Title: Polar metabolites and lipids in Escherichia coli outer membrane vesicles

Outer membrane vesicles are small spheres that Gram-negative bacteria such as Escherichia coli bud from their outer membrane, carrying membrane lipids, lipopolysaccharide and some periplasmic and cytoplasmic contents. Vesicles were isolated from E. coli cultures, matched by protein content, extracted with a methanol–acetonitrile–water solvent, and profiled by hydrophilic-interaction LC-MS in negative ion mode. In this vaccine study they served as a comparison for vesicles from a probiotic lactic acid bacterium.

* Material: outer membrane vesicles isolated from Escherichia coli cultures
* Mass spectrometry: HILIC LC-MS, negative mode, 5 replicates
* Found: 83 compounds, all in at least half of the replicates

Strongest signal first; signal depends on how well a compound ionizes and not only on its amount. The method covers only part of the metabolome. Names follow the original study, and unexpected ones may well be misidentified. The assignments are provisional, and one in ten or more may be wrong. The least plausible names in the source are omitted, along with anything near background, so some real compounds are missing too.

rank,name
1,Palmitic acid
2,Uracil
3,Hypoxanthine
4,Pyroglutamic acid
5,Palmitoleic acid
6,Phenylalanine
7,3-Methyl-2-oxovaleric acid
8,PG 16:0_18:1
9,Malic acid
10,PE 16:0_16:1
11,Pantothenic acid
12,Phosphate
13,PG 18:1_18:1
14,Lactic acid
15,3-Methyl-2-oxobutanoic acid
16,Pyruvic acid
17,Xanthosine
18,N6-Acetyllysine
19,"2,3-Dihydroxybenzoic acid"
20,Myristic acid
21,Glyceric acid
22,Thymine
23,"2,3-Dihydroxyisovaleric acid"
24,Dethiobiotin
25,Ala-Glu
26,N-Acetylmuramic acid
27,Glycerol 3-phosphate
28,Ala-Ile
29,Phenylpyruvic acid
30,Fumaric acid
31,2-Oxobutanoic acid
32,Histidine
33,PE 16:1_16:1
34,Glycine
35,GABA
36,2-Oxo-4-methylthiobutanoic acid
37,3-Phosphoglyceric acid
38,Serine
39,Alanine
40,Pseudouridine
41,N2-Acetylornithine
42,Pyrophosphate
43,Lauric acid
44,Ala-Ser
45,LPE 16:1
46,4-Aminobenzoic acid
47,5-Aminolevulinic acid
48,Deoxyuridine
49,2-Keto-3-deoxygluconic acid
50,Glycolic acid
51,N-Formylmethionine
52,N-Acetylglutamic acid
53,Xanthine
54,Phosphoenolpyruvic acid
55,N-Acetylglucosamine
56,3-Deoxy-D-manno-octulosonic acid
57,4-Imidazolone-5-propionic acid
58,4-Hydroxybenzoic acid
59,Orotic acid
60,Ala-Tyr
61,UDP-glucuronic acid
62,Ala-Phe
63,Fructose 6-phosphate
64,IMP
65,Ala-Lys
66,dTDP
67,LPG 18:1
68,4'-Phosphopantothenic acid
69,dGDP
70,UDP
71,Sedoheptulose 7-phosphate
72,dTMP
73,Tetrahydrodipicolinic acid
74,Muramic acid
75,UDP-N-acetylmuramic acid
76,"Fructose 1,6-bisphosphate"
77,NAD+
78,UDP-glucose
79,Trehalose 6-phosphate
80,O-Succinylserine
81,N-Acetylglucosamine 1-phosphate
82,UDP-N-acetylglucosamine
83,6-Phosphogluconic acid

Phosphatidylglycerols and phosphatidylethanolamines with 16:0, 16:1 and 18:1 chains, the typical fatty acids of E. coli membranes, are prominent, as are free palmitic and palmitoleic acids. Cell-envelope building blocks are also detected, including 3-deoxy-D-manno-octulosonic acid from the lipopolysaccharide core and N-acetylmuramic acid from peptidoglycan. 2,3-Dihydroxybenzoic acid, the precursor of the siderophore enterobactin, ranks fairly high.